== TG 18:2_38:4 ==

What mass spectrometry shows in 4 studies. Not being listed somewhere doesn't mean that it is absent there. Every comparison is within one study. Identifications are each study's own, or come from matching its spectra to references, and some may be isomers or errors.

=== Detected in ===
• blood serum (Homo sapiens): 1 study
• blood plasma (Homo sapiens): 1 study
• breast cancer cell lines (Homo sapiens): 1 study
• EO771 cells (Mus musculus): 1 study

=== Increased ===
• EDTA blood plasma of adults | acute COVID-19 (at hospital admission) vs healthy controls | 1.6-fold (n=28)
• mouse EO771 breast cancer cells | palmitoleic acid (5 µM, 2 days) vs DMSO | 4.5-fold (n=3)